Histidine (entries 1 to 236 of 709)

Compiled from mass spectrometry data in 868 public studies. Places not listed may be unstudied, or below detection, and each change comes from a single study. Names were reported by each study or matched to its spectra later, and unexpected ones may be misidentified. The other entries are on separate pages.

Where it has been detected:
  blood serum (Mus musculus)  52 studies
  blood serum (Homo sapiens)  51 studies
  blood plasma (Homo sapiens)  51 studies
  feces (Mus musculus)  45 studies
  feces (Homo sapiens)  40 studies
  liver (Mus musculus)  31 studies
  blood serum (Rattus norvegicus)  16 studies
  urine (Homo sapiens)  15 studies
  blood plasma (Mus musculus)  15 studies
  cecal contents (Mus musculus)  10 studies
  heart (Mus musculus)  9 studies
  colon contents (Mus musculus)  9 studies
  brain (Mus musculus)  8 studies
  saliva (Homo sapiens)  7 studies
  blood (Homo sapiens)  7 studies
  intestinal contents (Mus musculus)  6 studies
  colon (Mus musculus)  6 studies
  rumen fluid (Bos taurus)  5 studies
  hippocampus (Mus musculus)  5 studies
  cultured cells (Saccharomyces cerevisiae)  5 studies
  cultured cells (Staphylococcus aureus)  5 studies
  blood serum (Sus scrofa)  5 studies
  blood serum (Bos taurus)  4 studies
  cultured cells (Chlamydomonas reinhardtii)  4 studies
  head (Drosophila melanogaster)  4 studies
  cultured cells (Escherichia coli)  4 studies
  cecal contents (Gallus gallus)  4 studies
  blood serum (Ovis aries)  4 studies
  blood plasma (Rattus norvegicus)  4 studies
  cecal contents (Rattus norvegicus)  4 studies
  liver (Rattus norvegicus)  4 studies
  feces (Rattus norvegicus)  4 studies
  cultured cells (Salmonella enterica)  4 studies
  leaf (Arabidopsis thaliana)  3 studies
  HEK293 cells (Homo sapiens)  3 studies
  HepG2 cells (Homo sapiens)  3 studies
  breast milk (Homo sapiens)  3 studies
  red blood cells (Homo sapiens)  3 studies
  cerebral cortex (Mus musculus)  3 studies
  RAW264.7 cells (Mus musculus)  3 studies
  gastrocnemius muscle (Mus musculus)  3 studies
  bone marrow-derived macrophages (Mus musculus)  3 studies
  longissimus dorsi muscle (Ovis aries)  3 studies
  cultured cells (Schizosaccharomyces pombe)  3 studies
  leaf (Triticum aestivum)  3 studies
  bloodstream form (Trypanosoma brucei)  3 studies
  leaf (Arabidopsis thaliana with Pseudomonas syringae)  2 studies
  mycelium (Aspergillus fumigatus)  2 studies
  cultured cells (Bacillus siamensis)  2 studies
  blood plasma (Bos taurus)  2 studies
  milk (Bos taurus)  2 studies
  cultured cells (Candida glabrata)  2 studies
  blood serum (Capra hircus)  2 studies
  seed (Chenopodium quinoa)  2 studies
  liver (Eleutheronema tetradactylum)  2 studies
  hepatopancreas (Eriocheir sinensis)  2 studies
  blood serum (Gallus gallus)  2 studies
  root (Glycine max)  2 studies
  nasal lavage fluid (Homo sapiens)  2 studies
  seminal plasma (Homo sapiens)  2 studies
  MDA-MB-231 cells (Homo sapiens)  2 studies
  U2OS cells (Homo sapiens)  2 studies
  A549 cells (Homo sapiens)  2 studies
  AGS cells (Homo sapiens)  2 studies
  cerebrospinal fluid (Homo sapiens)  2 studies
  synovial fluid (Homo sapiens)  2 studies
  sputum (Homo sapiens)  2 studies
  THP-1 cells (Homo sapiens)  2 studies
  intestinal contents (Larimichthys crocea)  2 studies
  promastigotes (Leishmania donovani)  2 studies
  blood plasma (Macaca mulatta with Plasmodium knowlesi)  2 studies
  hematopoietic stem cells (Mus musculus)  2 studies
  testis (Mus musculus)  2 studies
  placenta (Mus musculus)  2 studies
  stomach (Mus musculus)  2 studies
  hepatocellular carcinoma (Mus musculus)  2 studies
  skeletal muscle (Mus musculus)  2 studies
  kidney (Mus musculus)  2 studies
  quadriceps muscle (Mus musculus)  2 studies
  liver (Oncorhynchus mykiss)  2 studies
  grain (Oryza sativa)  2 studies
  rumen fluid (Ovis aries)  2 studies
  esophagus (Rattus norvegicus)  2 studies
  fruit (Solanum lycopersicum)  2 studies
  tuber (Solanum tuberosum)  2 studies
  leaf (Solanum tuberosum)  2 studies
  heart (Sus scrofa)  2 studies
  immature Sertoli cells (Sus scrofa)  2 studies
  blood plasma (Sus scrofa)  2 studies
  milk (Sus scrofa)  2 studies
  leaf (Vitis vinifera)  2 studies
  cultured cells (Acidithiobacillus ferrooxidans)  1 study
  intestinal contents (Acrossocheilus fasciatus)  1 study
  salivary gland (Aedes aegypti)  1 study
  skin (Ahaetulla prasina)  1 study
  leaf (Amaranthus caudatus)  1 study
  seed (Amaranthus caudatus)  1 study
  leaf (Amaranthus cruentus)  1 study
  seed (Amaranthus cruentus)  1 study
  leaf (Amaranthus hypochondriacus)  1 study
  seed (Amaranthus hypochondriacus)  1 study
  skin (Anas platyrhynchos)  1 study
  larva (Anisakis simplex)  1 study
  embryo (Anopheles gambiae)  1 study
  hindgut (Apis mellifera)  1 study
  hemolymph (Apis mellifera)  1 study
  liver (Aquarana catesbeiana)  1 study
  leaf (Arabidopsis lyrata)  1 study
  root (Arabidopsis thaliana)  1 study
  leaf (Arabidopsis thaliana with Botrytis cinerea)  1 study
  whole plant (Arabidopsis thaliana)  1 study
  shoot (Arabidopsis thaliana)  1 study
  seedling (Arabidopsis thaliana)  1 study
  cell suspension culture (Arabidopsis thaliana)  1 study
  aerial parts (Arabidopsis thaliana)  1 study
  polyp (Aurelia coerulea)  1 study
  polyp (Aurelia coerulea with Bacillus paramycoides)  1 study
  fruiting body (Auricularia heimuer)  1 study
  cultured cells (Auxenochlorella pyrenoidosa)  1 study
  grain (Avena sativa)  1 study
  coelomic fluid (Azumapecten farreri)  1 study
  taproot (Beta vulgaris)  1 study
  brain (Bombus terrestris)  1 study
  hemolymph (Bombus terrestris)  1 study
  midgut (Bombyx mori)  1 study
  whole organism (Bombyx mori)  1 study
  whole larva (Bombyx mori)  1 study
  lung (Bos grunniens)  1 study
  liver (Bos grunniens)  1 study
  milk (Bos grunniens)  1 study
  jejunum (Bos grunniens)  1 study
  jejunum (Bos grunniens with Escherichia coli)  1 study
  jejunum (Bos grunniens with Escherichia coli with Pediococcus pentosaceus)  1 study
  liver (Bos taurus)  1 study
  rumen epithelium (Bos taurus)  1 study
  rectal contents (Bos taurus)  1 study
  jejunal contents (Bos taurus)  1 study
  kefir (Bos taurus)  1 study
  mammary epithelial cells (Bos taurus)  1 study
  guard cells (Brassica napus)  1 study
  milk (Bubalus bubalis)  1 study
  whole organism (Caenorhabditis elegans)  1 study
  young adult (Caenorhabditis elegans)  1 study
  copepodite (Calanus helgolandicus with Calanus finmarchicus)  1 study
  leaf (Camelina sativa)  1 study
  tea infusion (Camellia sinensis)  1 study
  leaf (Camellia sinensis)  1 study
  milk (Camelus bactrianus)  1 study
  ovary (Canis lupus familiaris)  1 study
  blood serum (Canis lupus familiaris)  1 study
  inflorescence (Cannabis sativa)  1 study
  blood plasma (Capra hircus)  1 study
  skeletal muscle (Capra hircus)  1 study
  rumen fluid (Capra hircus)  1 study
  milk (Capra hircus)  1 study
  ovary (Capra hircus)  1 study
  uterus (Capra hircus)  1 study
  shoot apical meristem (Carica papaya)  1 study
  antler tip mesenchyme (Cervus nippon)  1 study
  cultured cells (Chaetoceros affinis)  1 study
  seed (Chenopodium album)  1 study
  seed (Chenopodium formosanum)  1 study
  leaf (Chimonobambusa quadrangularis)  1 study
  cultured cells (Chlorella sp.)  1 study
  cultured cells (Chromochloris zofingiensis)  1 study
  fruit pith (Citrus reticulata)  1 study
  pistil (Clematis)  1 study
  sperm (Crassostrea gigas)  1 study
  oocytes (Crassostrea gigas)  1 study
  CHO cells (Cricetulus griseus)  1 study
  hypocotyl (Cucurbita moschata)  1 study
  hindgut (Cyprinus carpio)  1 study
  hindgut (Cyprinus carpio with Aeromonas hydrophila)  1 study
  intestinal contents (Cyprinus carpio)  1 study
  xylem (Dalbergia odorifera)  1 study
  larva (Danio rerio)  1 study
  intestine (Danio rerio)  1 study
  mycelium (Diaporthe nobilis with Bacillus velezensis)  1 study
  tuber (Dioscorea polystachya)  1 study
  bulbil (Dioscorea polystachya)  1 study
  whole body (Drosophila melanogaster)  1 study
  muscle (Drosophila melanogaster)  1 study
  gut (Eisenia fetida)  1 study
  brain (Eleutheronema tetradactylum)  1 study
  intestine (Eleutheronema tetradactylum)  1 study
  biofilm (Enterococcus faecalis)  1 study
  epidermis (Epinephelus fuscoguttatus x Epinephelus lanceolatus)  1 study
  milk (Equus asinus)  1 study
  blood plasma (Equus caballus)  1 study
  milk (Equus caballus)  1 study
  floral nectar (Eriobotrya japonica)  1 study
  honey (Eriobotrya japonica)  1 study
  cultured cells (Euglena gracilis)  1 study
  blood serum (Felis catus)  1 study
  feces (Felis catus)  1 study
  cultured cells (Fistulifera pelliculosa)  1 study
  root (Fragaria x ananassa)  1 study
  fruit (Fragaria x ananassa)  1 study
  mycelium (Fusarium oxysporum)  1 study
  lung (Gallus gallus)  1 study
  lung (Gallus gallus with Avian orthoavulavirus 1)  1 study
  ileal contents (Gallus gallus)  1 study
  blood plasma (Gallus gallus)  1 study
  blood plasma (Gallus gallus with Mycoplasma synoviae)  1 study
  breast muscle (Gallus gallus)  1 study
  cecum (Gallus gallus)  1 study
  jejunal contents (Gallus gallus)  1 study
  feces (Gallus gallus)  1 study
  liver (Gallus gallus)  1 study
  subcutaneous adipose tissue (Gallus gallus domesticus)  1 study
  tuber (Gastrodia elata with Heyndrickxia coagulans)  1 study
  cultured cells (Gephyrocapsa oceanica)  1 study
  leaf (Ginkgo biloba)  1 study
  hypocotyl (Glycine max with Rhizoctonia solani)  1 study
  fermented soybean (Glycine max)  1 study
  tempeh (Glycine max with Rhizopus sp.)  1 study
  cultured cells (Hannaella zeae)  1 study
  cultured cells (Helicobacter pylori)  1 study
  SiHa cells (Homo sapiens)  1 study
  liver (Homo sapiens)  1 study
  HL-60 cells (Homo sapiens)  1 study
  T47D cells (Homo sapiens)  1 study
  myometrium (Homo sapiens)  1 study
  HAP1 cells (Homo sapiens)  1 study
  colorectal tumor (Homo sapiens)  1 study
  carotid atherosclerotic plaque (Homo sapiens)  1 study
  bronchoalveolar lavage fluid (Homo sapiens with Mycoplasma pneumoniae)  1 study
  vaginal secretion (Homo sapiens)  1 study
  iPSC-derived neural cells (Homo sapiens)  1 study
  vagina (Homo sapiens)  1 study
  Huh7 cells (Homo sapiens)  1 study
  H1792 cells (Homo sapiens)  1 study
  bronchoalveolar lavage fluid (Homo sapiens)  1 study
  colostrum (Homo sapiens)  1 study
  HK-2 cells (Homo sapiens)  1 study
  dried blood spot (Homo sapiens)  1 study